**Metabolites in stem peel versus peeled stem of kava (Piper methysticum), GC-MS**

Dried stems of mature kava plants of the noble cultivar Loa Leka from Fiji were split into the outer peel and the peeled inner stem. Acetone extracts of each were derivatized and profiled by GC-MS. Kava is prized for its kavalactones, which act on the nervous system. Traditional preparation uses peeled roots, and stem peelings are usually discarded.

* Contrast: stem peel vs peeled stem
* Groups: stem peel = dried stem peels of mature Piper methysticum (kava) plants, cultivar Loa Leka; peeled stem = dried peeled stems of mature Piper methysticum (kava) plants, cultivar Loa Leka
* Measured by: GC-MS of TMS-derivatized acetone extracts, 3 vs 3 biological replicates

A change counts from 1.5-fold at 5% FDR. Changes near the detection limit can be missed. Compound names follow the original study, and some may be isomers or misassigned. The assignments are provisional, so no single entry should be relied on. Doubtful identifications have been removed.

Of 18 compounds tested, 2 were higher and none lower in “stem peel” than in “peeled stem”.

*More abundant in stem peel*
* Pipermethystine; 22x
* Dihydroalatamide; 4.7x

Two compounds are higher in the peel than in the peeled stem, and both are nitrogen-containing amides or alkaloids. The larger difference is for pipermethystine, a piperidine alkaloid reported mainly from kava's aerial parts and peelings. Names are library matches and were not confirmed with standards.